PE 16:0_16:0

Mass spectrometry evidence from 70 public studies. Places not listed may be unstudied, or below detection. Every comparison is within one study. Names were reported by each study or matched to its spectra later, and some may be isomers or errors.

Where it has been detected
• liver (Mus musculus)  4 studies
• colon contents (Mus musculus)  4 studies
• blood plasma (Homo sapiens)  3 studies
• cultured cells (Candida albicans)  2 studies
• CHO-K1 cells (Cricetulus griseus)  2 studies
• blood serum (Homo sapiens)  2 studies
• blood serum (Mus musculus)  2 studies
• CHO-K1 GS cells (Cricetulus griseus)  1 study
• CHO-S cells (Cricetulus griseus)  1 study
• CHO DG44 cells (Cricetulus griseus)  1 study
• CHO-DXB11 cells (Cricetulus griseus)  1 study
• kidney marrow (Danio rerio)  1 study
• HCCLM3 cells (Homo sapiens)  1 study
• feces (Homo sapiens)  1 study
• HEK293T cells (Homo sapiens)  1 study
• H1792 cells (Homo sapiens)  1 study
• colorectal tumor (Homo sapiens)  1 study
• A549 cells (Homo sapiens)  1 study
• LIM1215 cells (Homo sapiens)  1 study
• NCI-H460 cells (Homo sapiens)  1 study
• HEC-1-B cells (Homo sapiens)  1 study
• 786-O xenograft tumor (Homo sapiens with Mus musculus)  1 study
• gastric cancer cell lines (Homo sapiens)  1 study
• Ramos cells (Homo sapiens)  1 study
• saliva (Homo sapiens)  1 study
• gingiva (Homo sapiens)  1 study
• HepG2 cells (Homo sapiens)  1 study
• in vitro-differentiated adipocytes (Homo sapiens)  1 study
• breast cancer cell lines (Homo sapiens)  1 study
• gastrocnemius muscle (Mus musculus)  1 study
• cancer-associated adipocytes (Mus musculus)  1 study
• skin wound (Mus musculus)  1 study
• spleen B cells (Mus musculus)  1 study
• 4T1 tumor (Mus musculus)  1 study
• skin (Mus musculus)  1 study
• tear fluid (Mus musculus)  1 study
• C2C12 cells (Mus musculus)  1 study
• milk (Mus musculus)  1 study
• colorectal tumor (Mus musculus)  1 study
• colon contents (Mus musculus with Toxoplasma gondii)  1 study
• brain (Mus musculus)  1 study
• lens (Mus musculus)  1 study
• lens fiber cells (Mus musculus)  1 study
• epididymal white adipose tissue (Mus musculus)  1 study
• skeletal muscle (Mus musculus)  1 study
• visceral white adipose tissue (Mus musculus)  1 study
• embryonic stem cells (Mus musculus)  1 study
• kidney (Mus musculus)  1 study
• bone marrow-derived megakaryocytes (Mus musculus)  1 study
• cerebral cortex (Mus musculus)  1 study
• macrophages (Mus musculus)  1 study
• retina (Mus musculus)  1 study
• colon contents (Mus musculus with Trichinella spiralis)  1 study
• bone marrow stromal cells (Mus musculus)  1 study
• cultured cells (Mycolicibacterium smegmatis)  1 study
• rumen fluid (Ovis aries)  1 study
• skeletal muscle satellite cells (Ovis aries)  1 study
• cultured cells (Pseudomonas aeruginosa)  1 study
• cultured cells (Pseudomonas umsongensis)  1 study
• cecal content (Rattus norvegicus)  1 study
• feces (Rattus norvegicus)  1 study
• backfat (Sus scrofa)  1 study
• heart (Sus scrofa)  1 study
• liver (Sus scrofa)  1 study
• larva (Tenebrio molitor)  1 study
• blubber (Tursiops truncatus)  1 study

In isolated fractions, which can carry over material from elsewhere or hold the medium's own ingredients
• flight muscle, mitochondria (Drosophila melanogaster)  1 study
• brain, synaptic junctions (Mus musculus)  1 study

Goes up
• transplant recipients without GVHD (day 90) vs healthy sibling donors, in human EDTA blood plasma from adults in HLA-identical sibling stem cell transplant pairs: 1.6-fold (n=30)
• transplant recipients at acute GVHD onset vs healthy sibling donors, in human EDTA blood plasma from adults in HLA-identical sibling stem cell transplant pairs: 2-fold (n=26)
• high-fat diet vs standard diet, wild type, in blood serum of adult male C57BL/6J mice: 2.4-fold (n=4)
• Faecalibacterium prausnitzii plus Peptostreptococcus stomatis vs no bacterial intervention, in colorectal tumours of AOM/DSS-treated female C57BL/6J mice: 5.1-fold (n=3)
• muscle PSS overexpression vs driver control, in mitochondria isolated from flight muscle of adult Drosophila melanogaster (5 days post-eclosion): 1.5-fold (n=3)
• palmitate (0.25 mM, 24 h) vs untreated, in human HepG2 hepatoma cells: 1.7-fold (n=3)
• high-fat diet vs standard diet, wild type, in skeletal muscle of adult male C57BL/6J mice: 1.9-fold (n=5)

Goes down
• pvdA deletion vs wild type, both grown with 2.0 mg/L cadmium, in cells of Pseudomonas umsongensis strain CR14: 2.8-fold (n=6)
• ischemia-reperfusion injury (45 days) vs uninjured, aged mice, in kidneys of male C57BL/6J mice: 1.8-fold (n=3)